## Serum metabolites of Holstein heifers compared with younger growing heifers, negative-ion LC-MS

Serum was collected in April, under comfortable conditions, from Holstein heifers of about 16.5 months and from growing heifers of about 7 months on the same farm in Shandong, China. Growing heifers of that age are normally prepubertal, whereas heifers of 16.5 months are of breeding age. Metabolites were profiled by untargeted negative-ion liquid chromatography–mass spectrometry.

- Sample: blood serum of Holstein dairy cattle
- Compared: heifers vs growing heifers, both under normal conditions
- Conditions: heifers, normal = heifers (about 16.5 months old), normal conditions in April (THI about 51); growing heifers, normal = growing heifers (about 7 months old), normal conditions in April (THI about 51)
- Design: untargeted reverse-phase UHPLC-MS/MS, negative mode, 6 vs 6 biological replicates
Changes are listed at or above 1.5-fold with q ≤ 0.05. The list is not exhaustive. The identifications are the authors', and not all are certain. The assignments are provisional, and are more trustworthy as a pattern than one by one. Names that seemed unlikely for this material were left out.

Of 91 compounds compared, 9 were higher and 6 lower in “heifers, normal” than in “growing heifers, normal”.

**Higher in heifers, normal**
Name,Fold,Replicates agreeing
LPC 20:3,2.4-fold,6/6
LPC 20:4,2.1-fold,6/6
LPE 20:4,1.9-fold,6/6
LPC 17:0,1.9-fold,6/6
LPE 18:2,1.8-fold,6/6
LPC 18:2,1.7-fold,6/6
Threonine,1.7-fold,6/6
LPC 20:5,1.6-fold,6/6
LPC 14:0,1.5-fold,6/6

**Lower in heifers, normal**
Metabolite,Fold,Replicates agreeing
Docosahexaenoic acid,2.7-fold,6/6
Cinnamoylglycine,2-fold,6/6
Malic acid,2-fold,6/6
Aspartic acid,2-fold,6/6
FA 22:5,1.6-fold,6/6
EPA,1.5-fold,6/6

Many lysophospholipids are higher in the older heifers, among them LPC 20:3, LPC 20:4, LPE 20:4 and LPC 18:2. Docosahexaenoic acid, FA 22:5 and EPA are lower. The two groups differ in age and reproductive maturity, not only in growth rate.